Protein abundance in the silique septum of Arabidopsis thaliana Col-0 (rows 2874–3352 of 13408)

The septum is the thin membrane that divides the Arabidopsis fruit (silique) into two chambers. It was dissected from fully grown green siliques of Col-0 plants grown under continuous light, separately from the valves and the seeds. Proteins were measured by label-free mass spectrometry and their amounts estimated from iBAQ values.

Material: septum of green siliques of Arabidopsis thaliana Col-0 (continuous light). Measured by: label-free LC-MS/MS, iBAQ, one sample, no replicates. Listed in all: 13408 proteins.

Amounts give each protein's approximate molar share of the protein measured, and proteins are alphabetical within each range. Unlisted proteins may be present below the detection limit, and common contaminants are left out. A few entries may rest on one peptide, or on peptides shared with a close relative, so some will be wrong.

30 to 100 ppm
Gene	Description
AAC3	ADP,ATP carrier protein 3, mitochondrial
AAO	L-ascorbate oxidase
ABCI7	Protein ABCI7, chloroplastic
ABCI8	Iron-sulfur cluster assembly SufBD family protein ABCI8, chloroplastic
ADT6	Arogenate dehydratase/prephenate dehydratase 6, chloroplastic
AGO4	Protein argonaute 4
AHL10	AT-hook motif nuclear-localized protein 10
AIH	Agmatine deiminase
ALY3	THO complex subunit 4C
ALY4	THO complex subunit 4D
AMPD	AMP deaminase
AOC3	Allene oxide cyclase 3, chloroplastic
AP1M2	AP-1 complex subunit mu-2
AP3BA	AP3-complex subunit beta-A
AP5M	AP-5 complex subunit mu
APR3	5'-adenylylsulfate reductase 3, chloroplastic
APT2	Adenine phosphoribosyltransferase 2
APX6	Putative L-ascorbate peroxidase 6
ARAC5	Rac-like GTP-binding protein ARAC5
ARF3	ADP-ribosylation factor 3
ASA2	Anthranilate synthase alpha subunit 2, chloroplastic
At1g03030	(thale cress) hypothetical protein
At1g05270	(thale cress) hypothetical protein
At1g05350	Ubiquitin-like modifier-activating enzyme 5
At1g05720	Selenoprotein F
At1g06690	Uncharacterized oxidoreductase At1g06690, chloroplastic
At1g07790	Histone H2B.1
At1g09870	Multiple inositol polyphosphate phosphatase 1
At1g10310	NADPH-dependent pterin aldehyde reductase
At1g10510	Emb2004
At1g10590	At1g10590/F20B24_1
At1g10640	Polygalacturonase
At1g13607	Defensin-like protein 286
At1g14210	Uncharacterized protein
At1g16210	Coiled-coil domain-containing protein
At1g17030	Uncharacterized protein At1g17030/F20D23_27
At1g18720	At1g18720/F6A14_17
At1g21080	At1g21080/T22I11_9
AT1G25211	
At1g26160	5'-deoxynucleotidase
At1g26320	Zinc-binding dehydrogenase family protein
At1g26690	Transmembrane emp24 domain-containing protein p24delta9
At1g30350	Probable pectate lyase 4
At1g31730	AP-4 complex subunit epsilon
At1g31850	Probable methyltransferase PMT20
At1g42480	TLR4 regulator/MIR-interacting MSAP protein
At1g43910	AAA-ATPase At1g43910
At1g44835	YbaK/aminoacyl-tRNA synthetase-associated domain-containing protein
At1g48750	(thale cress) hypothetical protein
AT1G48860	
At1g49975	AT1G49975 protein
At1g52670	(thale cress) hypothetical protein
At1g56000	FAD/NAD(P)-binding oxidoreductase family protein
At1g57770	FAD/NAD(P)-binding oxidoreductase family protein
At1g61730	Probable transcription factor At1g61730
At1g63660	GMP synthase [glutamine-hydrolyzing]
At1g64950	Cytochrome P450
At1g66130	NAD(P)-binding Rossmann-fold superfamily protein
At1g66250	Glucan endo-1,3-beta-glucosidase 2
At1g67680	Signal recognition particle subunit SRP72
At1g69460	Transmembrane emp24 domain-containing protein p24delta10
At1g75680	Endoglucanase 10
At1g77060	Carboxyvinyl-carboxyphosphonate phosphorylmutase, chloroplastic
At1g80030	AT1G80030 protein
At1g80170	Probable polygalacturonase At1g80170
At1g80500	Trafficking protein particle complex subunit 2
At2g01630	Glucan endo-1,3-beta-glucosidase 3
At2g04690	Pyridoxamine 5'-phosphate oxidase family protein
At2g05310	Transmembrane protein
At2g07360	Uncharacterized protein At2g07360
At2g12400	Uncharacterized protein At2g12400
At2g18110	Elongation factor 1-delta 2
At2g18770	Signal recognition particle receptor subunit beta
At2g20930	AT2G20930 protein
At2g20940	DUF1279 domain-containing protein
At2g21385	Uncharacterized protein
At2g28680	Cupin type-1 domain-containing protein
At2g30720	Uncharacterized protein At2g30720
AT2G32090	
At2g33590	CRL1
At2g35410	Putative chloroplast RNA binding protein
At2g36325	GDSL esterase/lipase At2g36325
At2g36885	Expressed protein
At2g37050	Putative receptor-like protein kinase
At2g37870	Bifunctional inhibitor/plant lipid transfer protein/seed storage helical domain-containing protein
At2g40600	Appr-1-p processing enzyme family protein
At2g42310	Uncharacterized protein
At2g46000	At2g46000
At2g47050	Invertase/pectin methylesterase inhibitor family protein
At3g02420	AT3g02420/F16B3_5
At3g05230	Signal peptidase complex subunit 3A
At3g07640	(thale cress) hypothetical protein
At3g08780	AT3g08780/F17O14_25
At3g09350	Fes1A
At3g18270	Dipeptide epimerase
At3g19340	Aminopeptidase (DUF3754)
At3g20100	Uncharacterized protein
At3g21140	Pyridoxamine 5'-phosphate oxidase family protein
At3g28790	DUF1216 domain-containing protein
At3g28840	DUF1216 domain-containing protein
AT3G50590	
At3g52610	GATA zinc finger protein
At3g53180	Nodulin / glutamate-ammonia ligase-like protein
At3g53470	2,3-bisphosphoglycerate-independent phosphoglycerate mutase
At3g55140	Pectate lyase
AT3G56430	
At3g56820	AT3g56820/T8M16_150
At3g57790	Pectin lyase-like superfamily protein
At3g60450	Phosphoglycerate mutase family protein
At3g62010	Metal ion-binding protein
At3g62310	Probable pre-mRNA-splicing factor ATP-dependent RNA helicase DEAH2
At3g62530	Uncharacterized protein At3g62530
At4g00090	AT4g00090/F6N15_8
At4g01130	GDSL esterase/lipase At4g01130
At4g01897	At4g01897
At4g02370	AT4g02370 protein
AT4G09467	
At4g10280	(thale cress) hypothetical protein
At4g12130	Putative transferase At4g12130, mitochondrial
At4g13180	Uncharacterized protein
At4g13350	Uncharacterized protein AT4g13350
AT4G15020	
At4g15545	Uncharacterized protein At4g15545
AT4G16330	
At4g17085	Membrane lipoprotein
At4g18030	Probable methyltransferase PMT14
AT4G20760	
At4g21110	AT4g21110/F7J7_50
At4g21660	Spliceosome associated protein-like
At4g23500	Pectin lyase-like superfamily protein
At4g24930	Thylakoid lumenal 17.9 kDa protein, chloroplastic
At4g26210	Copia-like retroelement pol polyprotein
At4g26620	Sucrase-like protein
At4g28025	Uncharacterized protein At4g28025
At4g28300	Formin-like protein (DUF1421)
At4g29670	Thioredoxin-like 2-2, chloroplastic
At4g32130	ER membrane protein complex subunit 7 homolog
At4g33500	Probable protein phosphatase 2C 62
At4g34150	At4g34150
At4g38930	Ubiquitin fusion degradation UFD1 family protein
At4g39680	SAP domain-containing protein
At5g03610	GDSL esterase/lipase At5g03610
At5g07360	Amidase family protein
At5g07910	Leucine-rich repeat (LRR) family protein
At5g10460	At5g10460
At5g14260	Uncharacterized protein At5g14260
At5g15640	Mitochondrial substrate carrier family protein
At5g16400	Thioredoxin F2, chloroplastic
At5g18550	Zinc finger CCCH domain-containing protein 58
At5g19050	Uncharacterized protein
At5g19240	Uncharacterized GPI-anchored protein At5g19240
AT5G19290	
At5g19485	Translation initiation factor eIF2B subunit gamma
At5g20140	(thale cress) hypothetical protein
At5g23535	(thale cress) hypothetical protein
At5g24460	Uncharacterized protein
At5g27390	PsbP C-terminal domain-containing protein
At5g27670	Probable histone H2A.5
At5g40450	Uncharacterized protein At5g40450
At5g41870	At5g41870
At5g42220	AT5g42220/K5J14_2
At5g42720	Beta-1,3-glucanase-like protein
At5g47840	Adenylate kinase 2, chloroplastic
At5g51830	Probable fructokinase-7
At5g52410	Oxidoreductase/transition metal ion-binding protein
At5g54062	Egg cell-secreted-like protein
At5g55530	(thale cress) hypothetical protein
At5g55610	Isopentenyl-diphosphate delta-isomerase
At5g56590	Glucan endo-1,3-beta-glucosidase 13
At5g57460	AT5G57460 protein
At5g57700	Sialidase domain-containing protein
At5g58030	Trafficking protein particle complex subunit
At5g62930	GDSL esterase/lipase At5g62930
At5g63180	Probable pectate lyase 22
At5g64380	fructose-bisphosphatase
At5g64430	At5g64430
At5g67290	Uncharacterized protein At5g67290
At5g67630	RuvB-like helicase
ATARFC1	
ATEXO70D2	
ATHX	Thioredoxin X, chloroplastic
AVT6A	Amino acid transporter AVT6A
AXR1	NEDD8-activating enzyme E1 regulatory subunit AXR1
BAM1	Beta-amylase 1, chloroplastic
BCAT5	Branched-chain-amino-acid aminotransferase 5, chloroplastic
BCDH BETA1	2-oxoisovalerate dehydrogenase subunit beta 1, mitochondrial
BETAA-AD	Beta-adaptin-like protein A
BGAL5	Beta-galactosidase 5
BGLU26	Beta-glucosidase 26, peroxisomal
BOB1	Protein BOBBER 1
BOR1	Boron transporter 1
BSL2	Serine/threonine-protein phosphatase BSL2
CAD8	Cinnamyl alcohol dehydrogenase 8
CBSCBSPB1	CBS domain-containing protein CBSCBSPB1
CBSCBSPB3	CBS domain-containing protein CBSCBSPB3
CBSCBSPB4	
CCaP1	Cytosolic calcium-binding protein 1
CCaP2	Cytosolic calcium-binding protein 2
CCS	Copper chaperone for superoxide dismutase, chloroplastic/cytosolic
CCT6A	T-complex protein 1 subunit zeta 1
CDI	Protein CDI
CHLD	Magnesium-chelatase subunit ChlD, chloroplastic
CLC-C	Chloride channel protein CLC-c
CML14	Probable calcium-binding protein CML14
CML26	Probable calcium-binding protein CML26
CNX3	Cyclic pyranopterin monophosphate synthase, mitochondrial
COQ3	Ubiquinone biosynthesis O-methyltransferase, mitochondrial
CPFTSY	Cell division protein FtsY homolog, chloroplastic
CPK10	Calcium-dependent protein kinase 10
CPK29	Calcium-dependent protein kinase 29
CpNIFS3	Probable L-cysteine desulfhydrase, chloroplastic
CPSF73-I	Cleavage and polyadenylation specificity factor subunit 3-I
CRTISO	Prolycopene isomerase, chloroplastic
CRWN1	Protein CROWDED NUCLEI 1
CRWN4	Protein CROWDED NUCLEI 4
CSLE1	Cellulose synthase-like protein E1
CSN1	COP9 signalosome complex subunit 1
CSN3	COP9 signalosome complex subunit 3
CSN4	COP9 signalosome complex subunit 4
CSN6A	COP9 signalosome complex subunit 6a
CSN7	COP9 signalosome complex subunit 7
CSP2	Cold shock protein 2
CXE13	Probable carboxylesterase 13
CXE4	Probable carboxylesterase 4, mitochondrial
CXE5	Probable carboxylesterase 5
CYB	Transmembrane emp24 domain-containing protein p24delta4
CYP18-1	Peptidyl-prolyl cis-trans isomerase CYP18-1
CYP19-2	Peptidyl-prolyl cis-trans isomerase CYP19-2
CYP71B13	Cytochrome P450 71B13
CYP83B1	Cytochrome P450 83B1
CYSD1	Bifunctional L-3-cyanoalanine synthase/cysteine synthase D1
DEGP7	Protease Do-like 7
DEK1	DEK domain-containing chromatin-associated protein 1
DHDPS2	4-hydroxy-tetrahydrodipicolinate synthase 2, chloroplastic
DLD	D-lactate dehydrogenase [cytochrome], mitochondrial
DPL1	Sphingosine-1-phosphate lyase
DRP2A	Dynamin-2A
DRP3A	Dynamin-related protein 3A
DRT100	DNA damage-repair/toleration protein DRT100
DSK2A	Ubiquitin domain-containing protein DSK2a
EHD1	EH domain-containing protein 1
EIF(ISO)4E	Eukaryotic translation initiation factor isoform 4E
EIF4E1	Eukaryotic translation initiation factor 4E-1
EPSIN1	Clathrin interactor EPSIN 1
ERDJ2A	DnaJ protein ERDJ2A
EXL6	GDSL esterase/lipase EXL6
EXO70A1	Exocyst complex component EXO70A1
FC1	Ferrochelatase-1, chloroplastic/mitochondrial
FER	Receptor-like protein kinase FERONIA
FFC	Signal recognition particle subunit SRP54, chloroplastic
FKBP20-2	Peptidyl-prolyl cis-trans isomerase FKBP20-2, chloroplastic
FLA9	Fasciclin-like arabinogalactan protein 9
FMT	Clustered mitochondria protein
FPS1	Farnesyl pyrophosphate synthase 1, mitochondrial
G6PD1	Glucose-6-phosphate 1-dehydrogenase 1, chloroplastic
GAE6	UDP-glucuronate 4-epimerase 6
GASA14	Gibberellin-regulated protein 14
GAT1	Thioredoxin M3, chloroplastic
GATA	Glutamyl-tRNA(Gln) amidotransferase subunit A, chloroplastic/mitochondrial
GB210	Nuclear pore complex protein GP210
GDPDL5	Glycerophosphodiester phosphodiesterase GDPDL5
GH3.9	Putative indole-3-acetic acid-amido synthetase GH3.9
GID8	Protein GID8 homolog
GRI	Protein GRIM REAPER
GRXS14	Monothiol glutaredoxin-S14, chloroplastic
GSNAP	Gamma-soluble NSF attachment protein
GSTF6	Glutathione S-transferase F6
GXM3	Glucuronoxylan 4-O-methyltransferase 3
HAG2	Histone acetyltransferase type B catalytic subunit
HCF173	Protein HIGH CHLOROPHYLL FLUORESCENCE PHENOTYPE 173, chloroplastic
HEL	Hevein-like preproprotein
HEME1	Uroporphyrinogen decarboxylase 1, chloroplastic
HHL1	Protein HHL1, chloroplastic
HHP4	Heptahelical transmembrane protein 4
HIPP05	Heavy metal-associated isoprenylated plant protein 5
HLB1	Protein HLB1
HMGB1	High mobility group B protein 1
HOZ	Non-canonical heme oxygenase HOZ, chloroplastic
HSP70-4	Heat shock 70 kDa protein 4
HSP90-1	Heat shock protein 90-1
IBR5	Protein-tyrosine-phosphatase IBR5
IF3-4	Translation initiation factor IF3-4, chloroplastic
IQD28	Protein IQ-DOMAIN 28
JAL16	Jacalin-related lectin 16
JOX2	Jasmonate-induced oxygenase 2
KAT1	3-ketoacyl-CoA thiolase 1, peroxisomal
KDSA2	2-dehydro-3-deoxyphosphooctonate aldolase 2
KOC1	Protein KINASE OF THE OUTER CHLOROPLAST MEMBRANE 1
KPHMT1	3-methyl-2-oxobutanoate hydroxymethyltransferase 1, mitochondrial
LGALDH	L-galactose dehydrogenase
LIF2	Heterogeneous nuclear ribonucleoprotein Q
LIP5	Protein HOMOLOG OF MAMMALIAN LYST-INTERACTING PROTEIN 5
LLG1	GPI-anchored protein LLG1
LON1	Lon protease homolog 1, mitochondrial
LRK10L-2.6	Protein SUPPRESSOR OF NPR1-1 CONSTITUTIVE 4
LRS1	
LSF2	Phosphoglucan phosphatase LSF2, chloroplastic
LSM7	Sm-like protein LSM7
LTO1	Thiol-disulfide oxidoreductase LTO1
LTPG12	Non-specific lipid transfer protein GPI-anchored 12
LUH	Transcriptional corepressor LEUNIG_HOMOLOG
MAN6	Mannan endo-1,4-beta-mannosidase 6
MAP1B	Methionine aminopeptidase 1B, chloroplastic
ML3	MD-2-related lipid-recognition protein 3
MLO1	MLO-like protein 1
MNS2	Mannosyl-oligosaccharide 1,2-alpha-mannosidase MNS2
MORF8	Multiple organellar RNA editing factor 8, chloroplastic/mitochondrial
MORF9	Multiple organellar RNA editing factor 9, chloroplastic
MPK4	Mitogen-activated protein kinase 4
MRF1	MA3 DOMAIN-CONTAINING TRANSLATION REGULATORY FACTOR 1
MRS2-11	Magnesium transporter MRS2-11, chloroplastic
MUB3	Membrane-anchored ubiquitin-fold protein 3
NAA10	N-terminal acetyltransferase A complex catalytic subunit NAA10
NAC056	NAC transcription factor 56
NDC1	Alternative NAD(P)H-ubiquinone oxidoreductase C1, chloroplastic/mitochondrial
NHD1	Sodium/proton antiporter 1
NHX6	Sodium/hydrogen exchanger 6
NIA1	Nitrate reductase [NADH] 1
NIC2	Nicotinamidase 2
NIFU1	NifU-like protein 1, chloroplastic
NIFU4	NifU-like protein 4, mitochondrial
NOP5-2	Probable nucleolar protein 5-2
NRP1	NAP1-related protein 1
NRPB3	DNA-directed RNA polymerases II, IV and V subunit 3
NRPB5A	DNA-directed RNA polymerases II and IV subunit 5A
NSH3	Nucleoside hydrolase 3
NUDT14	Nudix hydrolase 14, chloroplastic
NUDT15	Nudix hydrolase 15, mitochondrial
NUP155	Nuclear pore complex protein NUP155
NUP50A	Nuclear pore complex protein NUP50A
NUP98A	Nuclear pore complex protein NUP98A
OEP80	Outer envelope protein 80, chloroplastic
OPR2	12-oxophytodienoate reductase 2
OVA5	Lysine--tRNA ligase, chloroplastic/mitochondrial
P4H10	Probable prolyl 4-hydroxylase 10
P4H2	Prolyl 4-hydroxylase 2
P58IPK	DnaJ protein P58IPK homolog
PABN1	Polyadenylate-binding protein 1
PAE2	Proteasome subunit alpha type-5-B
PAL3	Phenylalanine ammonia-lyase 3
PANK2	Pantothenate kinase 2
PAP12	Fe(3+)-Zn(2+) purple acid phosphatase 12
PAP22	Purple acid phosphatase 22
PAT1	Anthranilate phosphoribosyltransferase, chloroplastic
PCBER1	Phenylcoumaran benzylic ether reductase 1
PCMP-E70	Pentatricopeptide repeat-containing protein At1g09190
PDS5A	Sister chromatid cohesion protein PDS5 homolog A
PER42	Peroxidase 42
PER47	Peroxidase 47
PER67	Peroxidase 67
PERK1	Proline-rich receptor-like protein kinase PERK1
PEX11C	Peroxisomal membrane protein 11C
PEX22	Peroxisome biogenesis protein 22
PEX7	Peroxisome biogenesis protein 7
PFD5	Prefoldin subunit 5
PGM48	Plastoglobule-localized metallopeptidase 48, chloroplastic
PGPS1	CDP-diacylglycerol--glycerol-3-phosphate 3-phosphatidyltransferase 1, chloroplastic/mitochondrial
PIP2-5	Probable aquaporin PIP2-5
PIRL4	Plant intracellular Ras-group-related LRR protein 4
PLA2-ALPHA	Phospholipase A2-alpha
PLT5	Polyol transporter 5
PME51	Probable pectinesterase/pectinesterase inhibitor 51
PMP	
PMRT15	Protein arginine N-methyltransferase 1.5
PNC1	Peroxisomal adenine nucleotide carrier 1
PNSL1	Photosynthetic NDH subunit of lumenal location 1, chloroplastic
PORB	Protochlorophyllide reductase B, chloroplastic
PPA3	Soluble inorganic pyrophosphatase 3
PRL1	Protein pleiotropic regulatory locus 1
PRP39-1	Pre-mRNA-processing factor 39-1
PRP8A	Pre-mRNA-processing-splicing factor 8A
PRS5	Ribose-phosphate pyrophosphokinase 5, chloroplastic
PSAE2	Photosystem I reaction center subunit IV B, chloroplastic
PTAC5	Protein disulfide isomerase pTAC5, chloroplastic
PTC52	Protochlorophyllide-dependent translocon component 52, chloroplastic
PUMP5	Mitochondrial uncoupling protein 5
PUR2	Phosphoribosylamine--glycine ligase, chloroplastic
PUX10	Plant UBX domain-containing protein 10
PVA21	Vesicle-associated protein 2-1
PVA41	Vesicle-associated protein 4-1
PYRB	Aspartate carbamoyltransferase, chloroplastic
QUA3	Probable pectin methyltransferase QUA3
RABG3E	Ras-related protein RABG3e
RACK1C	Small ribosomal subunit protein RACK1x
RGGA	RGG repeats nuclear RNA binding protein A
RGGB	RGG repeats nuclear RNA binding protein B
RGGC	RGG repeats nuclear RNA binding protein C
RGLG4	E3 ubiquitin-protein ligase RGLG4
RH37	DEAD-box ATP-dependent RNA helicase 37
RNS1	Ribonuclease 1
RPL14A	Large ribosomal subunit protein eL14z
RPL17	Large ribosomal subunit protein bL17c
RPL28	Large ribosomal subunit protein bL28c
rpl32	Large ribosomal subunit protein bL32c
RPL35	Large ribosomal subunit protein bL35c
RPL36AA	Large ribosomal subunit protein eL42z/eL42y
RPN13	26S proteasome regulatory subunit RPN13
RPP1A	Large ribosomal subunit protein P1w
RPS15AD	Small ribosomal subunit protein uS8x
rps2	Small ribosomal subunit protein uS2c
rps5	Small ribosomal subunit protein uS5c
RPS6A	Small ribosomal subunit protein eS6z
RRA3	Arabinosyltransferase RRA3
SAC7	Phosphoinositide phosphatase SAC7
SAT5	Serine acetyltransferase 5
SBT2.1	Subtilisin-like protease SBT2.1
SBT2.2	Subtilisin-like protease SBT2.2
SBT4.15	Subtilisin-like protease SBT4.15
SC35	Serine/arginine-rich splicing factor SC35
SDH2-2	Succinate dehydrogenase [ubiquinone] iron-sulfur subunit 2, mitochondrial
SDH7A	Succinate dehydrogenase subunit 7A, mitochondrial
SDHAF2	Succinate dehydrogenase assembly factor 2, mitochondrial
SE	Serrate RNA effector molecule
SEC1A	Berberine bridge enzyme-like 1
SEC61G2	
SEP1	Developmental protein SEPALLATA 1
SHL	Chromatin remodeling protein SHL
SIRB	Sirohydrochlorin ferrochelatase, chloroplastic
sks12	
SMD1A	Small nuclear ribonucleoprotein SmD1a
SNX1	Sorting nexin 1
SNX2A	Sorting nexin 2A
SPP	Stromal processing peptidase, chloroplastic
SPPA	Serine protease SPPA, chloroplastic
SPS2	Probable sucrose-phosphate synthase 2
SR30	Serine/arginine-rich splicing factor SR30
SRK2A	Serine/threonine-protein kinase SRK2A
SRP19	Signal recognition particle 19 kDa protein
SSL4	Protein STRICTOSIDINE SYNTHASE-LIKE 4
SSL8	Protein STRICTOSIDINE SYNTHASE-LIKE 8
SSRP1	FACT complex subunit SSRP1
STN7	Serine/threonine-protein kinase STN7, chloroplastic
STR10	Rhodanese-like domain-containing protein 10
STT3B	Dolichyl-diphosphooligosaccharide--protein glycosyltransferase subunit STT3B
SUC1	Sucrose transport protein SUC1
SULTR4;1	Sulfate transporter 4.1, chloroplastic
SUS3	Sucrose synthase 3
SYNC3	Asparagine--tRNA ligase, cytoplasmic 3
SYNO	Asparagine--tRNA ligase, chloroplastic/mitochondrial
SYP121	Syntaxin-121
TAR4	Tryptophan aminotransferase-related protein 4
TED7	Protein TRACHEARY ELEMENT DIFFERENTIATION-RELATED 7
TFCA	Tubulin-folding cofactor A
TH1	Thiamine biosynthetic bifunctional enzyme TH1, chloroplastic
TIC56	Protein TIC 56, chloroplastic
TIF3D1	Eukaryotic translation initiation factor 3 subunit D
TIG	Trigger factor-like protein TIG, Chloroplastic
TIM17-2	Mitochondrial import inner membrane translocase subunit TIM17-2
TOC159	Translocase of chloroplast 159, chloroplastic
TOL3	TOM1-like protein 3
TOM20-2	Mitochondrial import receptor subunit TOM20-2
TOM5	Mitochondrial import receptor subunit TOM5 homolog
TOPP1	Serine/threonine-protein phosphatase PP1 isozyme 1
TOPP2	Serine/threonine-protein phosphatase PP1 isozyme 2
TRPA1	Tryptophan synthase alpha chain
TRX4	Thioredoxin H4
U1A	U1 small nuclear ribonucleoprotein A
U2AF65B	Splicing factor U2af large subunit B
UBA2	Ubiquitin-activating enzyme E1 2
UBC27	Ubiquitin-conjugating enzyme E2 27
UBC3	Ubiquitin-conjugating enzyme E2 3
UCH1	Ubiquitin carboxyl-terminal hydrolase
UCH2	Ubiquitin carboxyl-terminal hydrolase 2
UFD1	
UGE4	UDP-glucose 4-epimerase 4
UGT71C4	Flavonol 3-O-glucosyltransferase UGT71C4
UGT92A1	UDP-glycosyltransferase 92A1
UKL2	Uridine/cytidine kinase UKL1, chloroplastic
UPF1	Regulator of nonsense transcripts 1 homolog
VAMP714	Vesicle-associated membrane protein 714
VCL1	Protein VACUOLELESS1
VHA-a2	V-type proton ATPase subunit a2
VPS53	Vacuolar protein sorting-associated protein 53 A
WAV2	Alpha/beta hydrolase domain-containing protein WAV2
WHY3	Single-stranded DNA-binding protein WHY3, chloroplastic
XDH1	Xanthine dehydrogenase 1
XI-K	Myosin-17
Y3IP1	Ycf3-interacting protein 1, chloroplastic
YIP4B	Protein YIP4b